LPE 20:3

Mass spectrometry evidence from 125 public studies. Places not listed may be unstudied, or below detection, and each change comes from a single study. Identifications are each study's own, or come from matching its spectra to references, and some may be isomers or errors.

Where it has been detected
* liver (Mus musculus) — 16 studies
* blood serum (Mus musculus) — 13 studies
* blood serum (Homo sapiens) — 12 studies
* blood plasma (Homo sapiens) — 11 studies
* blood plasma (Bos taurus) — 4 studies
* blood plasma (Mus musculus) — 4 studies
* colon (Mus musculus) — 3 studies
* cecal contents (Mus musculus) — 2 studies
* heart (Mus musculus) — 2 studies
* liver (Aquarana catesbeiana) — 1 study
* blood serum (Bos taurus) — 1 study
* MDBK cells (Bos taurus) — 1 study
* uterus (Capra hircus) — 1 study
* blood plasma (Gallus gallus) — 1 study
* blood plasma (Gallus gallus with Mycoplasma synoviae) — 1 study
* cecum (Gallus gallus) — 1 study
* liver (Gallus gallus) — 1 study
* liver (Homo sapiens) — 1 study
* HCCLM3 cells (Homo sapiens) — 1 study
* myometrium (Homo sapiens) — 1 study
* colorectal tumor (Homo sapiens) — 1 study
* NCI-H2452 cells (Homo sapiens) — 1 study
* HEK293T cells (Homo sapiens) — 1 study
* heart left ventricle (Homo sapiens) — 1 study
* HK-2 cells (Homo sapiens) — 1 study
* DLD-1 cells (Homo sapiens) — 1 study
* HEK293 cells (Homo sapiens) — 1 study
* AGS cells (Homo sapiens) — 1 study
* HEC-1-B cells (Homo sapiens) — 1 study
* biliary organoids (Homo sapiens) — 1 study
* H9 embryonic stem cells (Homo sapiens) — 1 study
* colorectum (Homo sapiens) — 1 study
* breast cancer cell lines (Homo sapiens) — 1 study
* colon (Macaca fascicularis) — 1 study
* intestinal contents (Micropterus salmoides) — 1 study
* hippocampus (Mus musculus) — 1 study
* bone marrow-derived dendritic cells (Mus musculus) — 1 study
* chondrocytes (Mus musculus) — 1 study
* cancer-associated adipocytes (Mus musculus) — 1 study
* testis (Mus musculus) — 1 study
* tumor-associated macrophages (Mus musculus) — 1 study
* oral squamous cell carcinoma (Mus musculus) — 1 study
* femur (Mus musculus) — 1 study
* gastrocnemius muscle (Mus musculus) — 1 study
* hepatocellular carcinoma (Mus musculus) — 1 study
* BV-2 cells (Mus musculus) — 1 study
* feces (Mus musculus) — 1 study
* skeletal muscle (Mus musculus) — 1 study
* KPC cells (Mus musculus) — 1 study
* intestine (Mus musculus) — 1 study
* milk (Mus musculus) — 1 study
* liver tumor (Mus musculus) — 1 study
* colorectal tumor (Mus musculus) — 1 study
* NIH-3T3 cells (Mus musculus) — 1 study
* brown adipose tissue (Mus musculus) — 1 study
* bone marrow stromal cells (Mus musculus) — 1 study
* abdominal aorta (Oryctolagus cuniculus) — 1 study
* blood plasma (Ovis aries) — 1 study
* skeletal muscle satellite cells (Ovis aries) — 1 study
* longissimus dorsi muscle (Ovis aries) — 1 study
* myocardium (Rattus norvegicus) — 1 study
* liver (Rattus norvegicus) — 1 study
* CTX TNA2 cells (Rattus norvegicus) — 1 study
* biceps femoris muscle (Sus scrofa) — 1 study
* jejunum (Sus scrofa) — 1 study
* blood serum (Sus scrofa) — 1 study
* blubber (Tursiops truncatus) — 1 study

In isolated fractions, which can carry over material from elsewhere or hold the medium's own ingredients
* gastric cancer organoids, culture medium (Homo sapiens) — 1 study

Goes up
* citrate blood plasma from adults | critical vs non-critical COVID-19 | 2.7x (n=18)
* human blood serum from fasting adults | type 2 diabetes vs healthy | 1.8x (n=20)
* colorectal tumours of AOM/DSS-treated female C57BL/6J mice | Peptostreptococcus stomatis vs no bacterial intervention | 2.5x (n=3)
* hippocampus of male C57BL/6J mice | chronic unpredictable mild stress (4 weeks) vs unstressed control | 1.9x (n=6)

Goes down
* serum of Sprague-Dawley rats | podophyllotoxin (20 mg/kg/day) vs control | 2.7x (n=7)
* human blood serum | chronic hepatitis B immune tolerant phase vs healthy | 1.7x (n=18)
* hippocampus of male C57BL/6J mice | Semen Cuscutae flavonoids 120 mg/kg daily vs saline, both under chronic unpredictable mild stress | 1.6x (n=6)
* liver of mice | female vs male, both XY sex chromosomes | 1.5x (n=11)
* liver grafts of male Lewis rats used in orthotopic liver transplantation | 7 days after transplantation vs before transplantation, control-diet grafts | 2.3x (n=6)